Serum metabolites in rats with forced-swimming fatigue versus normal controls, positive-mode LC-MS

Rats were repeatedly made to swim to exhaustion to model physical fatigue, and their serum was compared with that of rats not subjected to swimming. Serum from clotted aortic blood was profiled by untargeted reversed-phase LC-MS/MS in positive ion mode.

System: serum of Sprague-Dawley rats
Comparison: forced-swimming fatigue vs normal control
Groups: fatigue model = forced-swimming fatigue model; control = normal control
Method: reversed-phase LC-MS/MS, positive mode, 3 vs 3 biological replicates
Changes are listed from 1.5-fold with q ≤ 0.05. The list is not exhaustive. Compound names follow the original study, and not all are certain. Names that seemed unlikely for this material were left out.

Of 105 compounds tested, 19 were higher and 16 lower in “fatigue model” than in “control”.

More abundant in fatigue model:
Deoxycarnitine: 5.7-fold, 3/3 agree, q=0.02; Leu-Val: 5.1-fold, 3/3 agree, q=0.0003; CAR 18:0: 4.1-fold, 3/3 agree, q=0.0001; Val-Leu: 4-fold, 3/3 agree, q=0.002; Biotin: 2.8-fold, 3/3 agree, q=0.009; Leu-Leu: 2.8-fold, 3/3 agree, q=0.004; CAR 18:1: 2.7-fold, 3/3 agree, q=0.007; Tiglylcarnitine: 2.3-fold, 3/3 agree, q=0.009; Deoxycholic acid: 2.3-fold, 3/3 agree, q=0.02; N-Acetylleucine: 2.3-fold, 3/3 agree, q=0.03; 3-Hydroxyisovalerylcarnitine: 2.2-fold, 3/3 agree, q=0.007; CAR 12:1: 2.1-fold, 3/3 agree, q=0.03.
CAR 4:0;OH: 2.1-fold, 3/3 agree, q=0.03; CAR 14:0: 1.9-fold, 3/3 agree, q=0.04; CAR 2:0: 1.8-fold, 3/3 agree, q=0.003; CAR 3:0: 1.8-fold, 3/3 agree, q=0.009; Leu-Phe: 1.8-fold, 3/3 agree, q=0.03; Indolelactic acid: 1.7-fold, 3/3 agree, q=0.04; Nicotinamide: 1.6-fold, 3/3 agree, q=0.02.

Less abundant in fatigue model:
4-Guanidinobutanoic acid: 8.4-fold, 3/3 agree, q=0.04; LPC 20:2: 4.6-fold, 3/3 agree, q=7e-05; LPC 17:0: 2.9-fold, 3/3 agree, q=7e-05; Retinol: 2.7-fold, 3/3 agree, q=0.04; LPC 22:5: 2.6-fold, 3/3 agree, q=0.009; LPC 15:0: 2.5-fold, 3/3 agree, q=0.0003; LPC 22:6: 2.3-fold, 3/3 agree, q=0.004; 12,13-DiHOME: 2.2-fold, 3/3 agree, q=0.009; LPC 22:4: 2.1-fold, 3/3 agree, q=0.009; LPC 20:3: 2.1-fold, 3/3 agree, q=0.009; LPC 18:1: 2-fold, 3/3 agree, q=0.003; LPC 20:4: 1.9-fold, 3/3 agree, q=0.002; Glycerophosphocholine: 1.8-fold, 3/3 agree, q=0.009; LPC 16:1: 1.7-fold, 3/3 agree, q=0.009; LPC O-16:0: 1.6-fold, 3/3 agree, q=0.007; LPC 20:5: 1.6-fold, 3/3 agree, q=0.04.

Acylcarnitines of short and long chain, together with leucine- and valine-containing dipeptides, are higher in fatigued rats. This fits increased fatty-acid mobilization and protein breakdown during exhaustive exercise. Many lysophosphatidylcholines are lower, and 4-guanidinobutanoic acid falls 8.4-fold.